CAR 3:0 (entries 1 to 200 of 401)

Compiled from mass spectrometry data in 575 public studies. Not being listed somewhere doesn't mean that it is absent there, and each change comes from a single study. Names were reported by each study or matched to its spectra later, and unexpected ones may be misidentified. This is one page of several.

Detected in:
- blood serum (Mus musculus) — 51 studies
- blood serum (Homo sapiens) — 46 studies
- blood plasma (Homo sapiens) — 46 studies
- liver (Mus musculus) — 30 studies
- feces (Mus musculus) — 29 studies
- blood serum (Rattus norvegicus) — 19 studies
- feces (Homo sapiens) — 16 studies
- blood plasma (Mus musculus) — 15 studies
- urine (Homo sapiens) — 13 studies
- blood (Homo sapiens) — 8 studies
- brain (Mus musculus) — 7 studies
- saliva (Homo sapiens) — 6 studies
- heart (Mus musculus) — 6 studies
- cecal contents (Mus musculus) — 5 studies
- colon contents (Mus musculus) — 5 studies
- liver (Rattus norvegicus) — 5 studies
- blood serum (Sus scrofa) — 5 studies
- rumen fluid (Bos taurus) — 4 studies
- blood serum (Bos taurus) — 4 studies
- cecal contents (Gallus gallus) — 4 studies
- hippocampus (Mus musculus) — 4 studies
- blood plasma (Rattus norvegicus) — 4 studies
- feces (Bos taurus) — 3 studies
- milk (Bos taurus) — 3 studies
- breast milk (Homo sapiens) — 3 studies
- red blood cells (Homo sapiens) — 3 studies
- cerebral cortex (Mus musculus) — 3 studies
- colon (Mus musculus) — 3 studies
- intestinal contents (Mus musculus) — 3 studies
- gastrocnemius muscle (Mus musculus) — 3 studies
- blood serum (Ovis aries) — 3 studies
- cecal contents (Rattus norvegicus) — 3 studies
- blood plasma (Sus scrofa) — 3 studies
- blood plasma (Bos taurus) — 2 studies
- rectal contents (Bos taurus) — 2 studies
- rumen fluid (Capra hircus) — 2 studies
- blood serum (Capra hircus) — 2 studies
- intestinal contents (Cyprinus carpio) — 2 studies
- liver (Eleutheronema tetradactylum) — 2 studies
- hepatopancreas (Eriocheir sinensis) — 2 studies
- blood serum (Gallus gallus) — 2 studies
- HCT116 cells (Homo sapiens) — 2 studies
- HEK293 cells (Homo sapiens) — 2 studies
- liver (Homo sapiens) — 2 studies
- MDA-MB-231 cells (Homo sapiens) — 2 studies
- A549 cells (Homo sapiens) — 2 studies
- cerebrospinal fluid (Homo sapiens) — 2 studies
- tear fluid (Homo sapiens) — 2 studies
- intestinal contents (Larimichthys crocea) — 2 studies
- blood plasma (Macaca mulatta with Plasmodium knowlesi) — 2 studies
- lung (Mus musculus) — 2 studies
- placenta (Mus musculus) — 2 studies
- tumor-associated macrophages (Mus musculus) — 2 studies
- heart left ventricle (Mus musculus) — 2 studies
- RAW264.7 cells (Mus musculus) — 2 studies
- quadriceps muscle (Mus musculus) — 2 studies
- rumen fluid (Ovis aries) — 2 studies
- longissimus dorsi muscle (Ovis aries) — 2 studies
- esophagus (Rattus norvegicus) — 2 studies
- heart (Sus scrofa) — 2 studies
- biceps femoris muscle (Sus scrofa) — 2 studies
- Sertoli cells (Sus scrofa) — 2 studies
- milk (Sus scrofa) — 2 studies
- intestinal contents (Acrossocheilus fasciatus) — 1 study
- salivary gland (Aedes aegypti) — 1 study
- whole body minus foot (Aequiyoldia eightsii) — 1 study
- skin (Ahaetulla prasina) — 1 study
- milk (Ailuropoda melanoleuca) — 1 study
- skin (Anas platyrhynchos) — 1 study
- embryo (Anopheles gambiae) — 1 study
- polyp (Aurelia coerulea) — 1 study
- polyp (Aurelia coerulea with Bacillus paramycoides) — 1 study
- coelomic fluid (Azumapecten farreri) — 1 study
- whole organism (Bombyx mori) — 1 study
- whole larva (Bombyx mori) — 1 study
- lung (Bos grunniens) — 1 study
- liver (Bos grunniens) — 1 study
- milk (Bos grunniens) — 1 study
- jejunum (Bos grunniens) — 1 study
- jejunum (Bos grunniens with Escherichia coli) — 1 study
- jejunum (Bos grunniens with Escherichia coli with Pediococcus pentosaceus) — 1 study
- liver (Bos taurus) — 1 study
- rumen epithelium (Bos taurus) — 1 study
- jejunal contents (Bos taurus) — 1 study
- mammary epithelial cells (Bos taurus) — 1 study
- milk (Bubalus bubalis) — 1 study
- young adult (Caenorhabditis elegans) — 1 study
- milk (Camelus bactrianus) — 1 study
- ovary (Canis lupus familiaris) — 1 study
- blood serum (Canis lupus familiaris) — 1 study
- blood plasma (Capra hircus) — 1 study
- semen (Capra hircus) — 1 study
- skeletal muscle (Capra hircus) — 1 study
- liver (Capra hircus) — 1 study
- rectal contents (Capra hircus) — 1 study
- milk (Capra hircus) — 1 study
- ovary (Capra hircus) — 1 study
- feces (Cervus elaphus) — 1 study
- antler tip mesenchyme (Cervus nippon) — 1 study
- sperm (Crassostrea gigas) — 1 study
- oocytes (Crassostrea gigas) — 1 study
- hindgut (Cyprinus carpio) — 1 study
- hindgut (Cyprinus carpio with Aeromonas hydrophila) — 1 study
- whole body (Drosophila melanogaster) — 1 study
- hemolymph (Drosophila melanogaster) — 1 study
- intestine (Eleutheronema tetradactylum) — 1 study
- epidermis (Epinephelus fuscoguttatus x Epinephelus lanceolatus) — 1 study
- milk (Equus asinus) — 1 study
- blood plasma (Equus caballus) — 1 study
- milk (Equus caballus) — 1 study
- cultured cells (Euglena gracilis) — 1 study
- blood serum (Felis catus) — 1 study
- mycelium (Fusarium oxysporum) — 1 study
- blood plasma (Gallus gallus) — 1 study
- breast muscle (Gallus gallus) — 1 study
- cecum (Gallus gallus) — 1 study
- jejunal contents (Gallus gallus) — 1 study
- subcutaneous adipose tissue (Gallus gallus domesticus) — 1 study
- hemolymph (Glossina morsitans morsitans) — 1 study
- SiHa cells (Homo sapiens) — 1 study
- nasal cavity (Homo sapiens) — 1 study
- heart (Homo sapiens) — 1 study
- HONE-1 cells (Homo sapiens) — 1 study
- T47D cells (Homo sapiens) — 1 study
- myometrium (Homo sapiens) — 1 study
- HAP1 cells (Homo sapiens) — 1 study
- colorectal tumor (Homo sapiens) — 1 study
- carotid atherosclerotic plaque (Homo sapiens) — 1 study
- HepG2 cells (Homo sapiens) — 1 study
- NCI-H28 cells (Homo sapiens) — 1 study
- nasal lavage fluid (Homo sapiens) — 1 study
- bronchoalveolar lavage fluid (Homo sapiens with Mycoplasma pneumoniae) — 1 study
- iPSC-derived neural cells (Homo sapiens) — 1 study
- vagina (Homo sapiens) — 1 study
- Huh7 cells (Homo sapiens) — 1 study
- H1792 cells (Homo sapiens) — 1 study
- colostrum (Homo sapiens) — 1 study
- HK-2 cells (Homo sapiens) — 1 study
- endometrial cancer cells (Homo sapiens) — 1 study
- stomach (Homo sapiens) — 1 study
- diabetic foot ulcer (Homo sapiens with Staphylococcus aureus) — 1 study
- NCI-H460 cells (Homo sapiens) — 1 study
- HEK293T cells (Homo sapiens) — 1 study
- left atrial appendage (Homo sapiens) — 1 study
- monocytes (Homo sapiens) — 1 study
- CD14+ monocytes (Homo sapiens) — 1 study
- synovial fluid (Homo sapiens) — 1 study
- adipose tissue (Homo sapiens) — 1 study
- skin fibroblasts (Homo sapiens) — 1 study
- seminal plasma (Homo sapiens) — 1 study
- platelets (Homo sapiens) — 1 study
- N/TERT-1 cells (Homo sapiens) — 1 study
- A549 cells (Homo sapiens with Alphainfluenzavirus influenzae) — 1 study
- 786-O xenograft tumor (Homo sapiens with Mus musculus) — 1 study
- glioma cells (Homo sapiens) — 1 study
- pluripotent stem cells (Homo sapiens) — 1 study
- definitive endoderm (Homo sapiens) — 1 study
- kidney (Homo sapiens) — 1 study
- vitreous humor (Homo sapiens) — 1 study
- biliary organoids (Homo sapiens) — 1 study
- Hep3B cells (Homo sapiens) — 1 study
- podocytes (Homo sapiens) — 1 study
- SH-SY5Y cells (Homo sapiens) — 1 study
- gastric cancer cell lines (Homo sapiens) — 1 study
- corneal epithelial cells (Homo sapiens) — 1 study
- corneal epithelial cells (Homo sapiens with Panax notoginseng) — 1 study
- H1975 cells (Homo sapiens) — 1 study
- breast (Homo sapiens) — 1 study
- bronchial epithelial lining fluid (Homo sapiens) — 1 study
- sputum (Homo sapiens) — 1 study
- Ramos cells (Homo sapiens) — 1 study
- colorectal cancer organoids (Homo sapiens) — 1 study
- B cells (Homo sapiens) — 1 study
- B cells (Homo sapiens with Human gammaherpesvirus 4) — 1 study
- dried blood spot (Homo sapiens) — 1 study
- PC-3M cells (Homo sapiens) — 1 study
- ciPTEC cells (Homo sapiens) — 1 study
- U2OS cells (Homo sapiens) — 1 study
- skin (Homo sapiens) — 1 study
- patient-derived xenograft tumor (Homo sapiens with Mus musculus) — 1 study
- breast tumor (Homo sapiens) — 1 study
- meconium (Homo sapiens) — 1 study
- leukocytes (Homo sapiens) — 1 study
- cerebrospinal fluid (Homo sapiens with Trypanosoma brucei) — 1 study
- blood plasma (Homo sapiens with Trypanosoma brucei) — 1 study
- oropharynx (Homo sapiens) — 1 study
- uterine fluid (Homo sapiens) — 1 study
- semen (Homo sapiens) — 1 study
- MCF-7 cells (Homo sapiens) — 1 study
- activated T cells (Homo sapiens) — 1 study
- milk (Homo sapiens) — 1 study
- skeletal muscle (Homo sapiens) — 1 study
- glioblastoma xenograft (Homo sapiens with Mus musculus) — 1 study
- nasal mucus (Homo sapiens) — 1 study
- regulatory T cells (Homo sapiens) — 1 study
- OVCAR-8 cells (Homo sapiens) — 1 study
- 786-O cells (Homo sapiens) — 1 study
- follicular fluid (Homo sapiens) — 1 study
- THP-1 cells (Homo sapiens) — 1 study
- PANC-1 cells (Homo sapiens) — 1 study